== DG 18:0_20:4 ==

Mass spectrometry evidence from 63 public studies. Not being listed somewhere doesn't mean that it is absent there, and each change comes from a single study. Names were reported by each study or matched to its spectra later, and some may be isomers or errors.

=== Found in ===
- liver (Mus musculus)	7 studies
- blood plasma (Homo sapiens)	4 studies
- blood serum (Homo sapiens)	3 studies
- blood serum (Mus musculus)	3 studies
- heart (Mus musculus)	2 studies
- brain (Mus musculus)	2 studies
- jejunum (Bos grunniens)	1 study
- jejunum (Bos grunniens with Escherichia coli)	1 study
- jejunum (Bos grunniens with Escherichia coli with Pediococcus pentosaceus)	1 study
- lung (Canis lupus familiaris)	1 study
- lung (Canis lupus familiaris with Toxocara canis)	1 study
- sperm (Crassostrea gigas)	1 study
- kidney marrow (Danio rerio)	1 study
- Huh7 cells (Homo sapiens)	1 study
- bronchoalveolar lavage fluid (Homo sapiens)	1 study
- iPSC-derived brain organoids (Homo sapiens)	1 study
- colorectal tumor (Homo sapiens)	1 study
- LIM1215 cells (Homo sapiens)	1 study
- diabetic foot ulcer (Homo sapiens with Staphylococcus aureus)	1 study
- HEC-1-B cells (Homo sapiens)	1 study
- A549 cells (Homo sapiens)	1 study
- A549 cells (Homo sapiens with Alphainfluenzavirus influenzae)	1 study
- cortical organoids (Homo sapiens)	1 study
- Ramos cells (Homo sapiens)	1 study
- saliva (Homo sapiens)	1 study
- feces (Homo sapiens)	1 study
- lung (Homo sapiens)	1 study
- meningioma (Homo sapiens)	1 study
- HepG2 cells (Homo sapiens)	1 study
- OVCAR-8 cells (Homo sapiens)	1 study
- in vitro-differentiated adipocytes (Homo sapiens)	1 study
- cerebral cortex (Homo sapiens)	1 study
- corpus callosum (Homo sapiens)	1 study
- gastrocnemius muscle (Mus musculus)	1 study
- bone marrow-derived osteoclasts (Mus musculus)	1 study
- skin wound (Mus musculus)	1 study
- skin (Mus musculus)	1 study
- C2C12 cells (Mus musculus)	1 study
- hepatocytes (Mus musculus)	1 study
- colon contents (Mus musculus)	1 study
- colon contents (Mus musculus with Toxoplasma gondii)	1 study
- epididymal white adipose tissue (Mus musculus)	1 study
- skeletal muscle (Mus musculus)	1 study
- visceral white adipose tissue (Mus musculus)	1 study
- embryonic stem cells (Mus musculus)	1 study
- kidney (Mus musculus)	1 study
- eye (Mus musculus)	1 study
- bone marrow-derived megakaryocytes (Mus musculus)	1 study
- cerebral cortex (Mus musculus)	1 study
- macrophages (Mus musculus)	1 study
- retina (Mus musculus)	1 study
- hippocampus (Mus musculus)	1 study
- alveolar macrophages (Mus musculus)	1 study
- skeletal muscle satellite cells (Ovis aries)	1 study
- left ventricle (Papio anubis)	1 study
- heart (Sus scrofa)	1 study
- liver (Sus scrofa)	1 study
- ileum (Sus scrofa)	1 study

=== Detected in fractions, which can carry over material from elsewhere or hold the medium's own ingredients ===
- BV-2 cells, culture medium (Mus musculus)	1 study
- bone marrow-derived macrophages, culture medium (Mus musculus)	1 study

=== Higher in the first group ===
- liver of mice; methionine-choline deficient diet vs control diet: 2.6x (n=6)
- megakaryocytes from bone marrow of C57BL/6J mice; day 7 thrombopoietin culture vs freshly isolated day 0: 3.4x (n=3)
- human Ramos Burkitt lymphoma cells; oligomycin (1 µM overnight) vs untreated, BCR knockout: 2.3x (n=4)

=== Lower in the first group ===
- human meningioma tumour tissue; grade III (anaplastic) vs grade I (benign) meningioma: 2.1x (n=6)
- human OVCAR-8 ovarian carcinoma cells; MBOAT7 sgRNA vs non-targeting sgRNA, both with empty vector: 3.2x (n=3)